## N-Formylmethionine

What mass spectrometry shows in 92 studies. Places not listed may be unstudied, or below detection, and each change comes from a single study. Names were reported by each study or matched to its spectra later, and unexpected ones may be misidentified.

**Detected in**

blood plasma (Homo sapiens): 18 studies
blood serum (Homo sapiens): 7 studies
blood serum (Mus musculus): 7 studies
urine (Homo sapiens): 6 studies
feces (Mus musculus): 4 studies
liver (Mus musculus): 4 studies
feces (Homo sapiens): 3 studies
blood plasma (Mus musculus): 3 studies
cecal contents (Mus musculus): 3 studies
colon (Homo sapiens): 2 studies
breast milk (Homo sapiens): 2 studies
gastrocnemius muscle (Mus musculus): 2 studies
quadriceps muscle (Mus musculus): 2 studies
brain (Mus musculus): 2 studies
cultured cells (Bacillus siamensis): 1 study
head (Drosophila melanogaster): 1 study
cultured cells (Escherichia coli): 1 study
feces (Felis catus): 1 study
HEK293 cells (Homo sapiens): 1 study
saliva (Homo sapiens): 1 study
HCCLM3 cells (Homo sapiens): 1 study
colostrum (Homo sapiens): 1 study
bronchial epithelial lining fluid (Homo sapiens): 1 study
sputum (Homo sapiens): 1 study
Ramos cells (Homo sapiens): 1 study
PC-3M cells (Homo sapiens): 1 study
skin (Homo sapiens): 1 study
patient-derived xenograft tumor (Homo sapiens with Mus musculus): 1 study
breast tumor (Homo sapiens): 1 study
MCF-7 cells (Homo sapiens): 1 study
MDA-MB-231 cells (Homo sapiens): 1 study
glioblastoma xenograft (Homo sapiens with Mus musculus): 1 study
pancreas (Homo sapiens): 1 study
Panc 10.05 cells (Homo sapiens): 1 study
ISE6 cells (Ixodes scapularis): 1 study
ISE6 cells (Ixodes scapularis with Anaplasma phagocytophilum): 1 study
ISE6 cells (Ixodes scapularis with Borrelia burgdorferi): 1 study
ISE6 cells (Ixodes scapularis with Rickettsia buchneri): 1 study
colon (Macaca fascicularis): 1 study
MSIE cells (Mus musculus): 1 study
intestine (Mus musculus): 1 study
lung (Mus musculus): 1 study
colon contents (Mus musculus): 1 study
skeletal muscle (Mus musculus): 1 study
visceral white adipose tissue (Mus musculus): 1 study
embryonic stem cells (Mus musculus): 1 study
prostate (Mus musculus): 1 study
placenta (Mus musculus): 1 study
fetal serum (Mus musculus): 1 study
cerebral cortex (Mus musculus): 1 study
embryonic fibroblasts (Mus musculus): 1 study
striatum (Mus musculus): 1 study
heart (Mus musculus): 1 study
cultured cells (Nostoc sp.): 1 study
cultured cells (Pasteurella multocida): 1 study
cecal content (Rattus norvegicus): 1 study
blood serum (Rattus norvegicus): 1 study
cultured cells (Saccharomyces cerevisiae): 1 study
cultured cells (Salmonella enterica): 1 study
cultured cells (Staphylococcus aureus): 1 study
blood serum (Sus scrofa): 1 study
heart (Sus scrofa): 1 study

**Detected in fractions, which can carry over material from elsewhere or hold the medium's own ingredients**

cultured cells, outer membrane vesicles (Escherichia coli): 1 study
Ect1/E6E7 cells, culture medium (Homo sapiens): 1 study
Ect1/E6E7 cells, culture medium (Homo sapiens with Gardnerella vaginalis): 1 study
Ect1/E6E7 cells, culture medium (Homo sapiens with Lactobacillus crispatus): 1 study
End1/E6E7 cells, culture medium (Homo sapiens): 1 study
End1/E6E7 cells, culture medium (Homo sapiens with Gardnerella vaginalis): 1 study
End1/E6E7 cells, culture medium (Homo sapiens with Lactobacillus crispatus): 1 study
VK2/E6E7 cells, culture medium (Homo sapiens): 1 study
VK2/E6E7 cells, culture medium (Homo sapiens with Gardnerella vaginalis): 1 study
VK2/E6E7 cells, culture medium (Homo sapiens with Lactobacillus crispatus): 1 study
HepaRG cells, culture medium (Homo sapiens): 1 study
cultured cells, culture medium (Lactobacillus crispatus): 1 study
cultured cells, culture medium (Morganella morganii): 1 study
MSIE cells, culture medium (Mus musculus): 1 study
cultured cells, culture medium (Proteus mirabilis): 1 study
cultured cells, culture medium (Providencia stuartii): 1 study
hepatocytes, culture medium (Rattus norvegicus): 1 study
cultured cells, culture medium (Staphylococcus aureus): 1 study

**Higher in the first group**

live L. crispatus (24 h) vs untreated, in culture supernatant of human Ect1/E6E7 ectocervical epithelial cells: 3-fold (n=3)
live L. crispatus (24 h) vs untreated, in culture supernatant of human End1/E6E7 endocervical epithelial cells: 2.5-fold (n=3)
yogurt (fermented) vs non-fermented milk, in lyophilized dairy products made from cow's milk: 9.1-fold (n=5)
live G. vaginalis vs untreated, in culture supernatant of human THP-1 monocytic cells: 3.2-fold (n=3)
live L. crispatus vs untreated, in culture supernatant of human THP-1 monocytic cells: 13-fold (n=3)
live L. crispatus (24 h) vs untreated, in culture supernatant of human VK2/E6E7 vaginal epithelial cells: 3.8-fold (n=3)

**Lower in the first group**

Envigo (hyperparasitemia-susceptible) vs Jackson (resistant) vendor mice, in cecal content of 7-week-old female C57BL/6 mice: 1.5-fold (n=6)
high-fat high-sucrose diet vs low-fat low-sucrose diet, in liver of C57BL/6 mice: 2-fold (n=8)
oligomycin (1 µM overnight) vs untreated, wild type, in human Ramos Burkitt lymphoma cells: 1.9-fold (n=4)
oligomycin (1 µM overnight) vs untreated, BCR knockout, in human Ramos Burkitt lymphoma cells: 1.6-fold (n=4)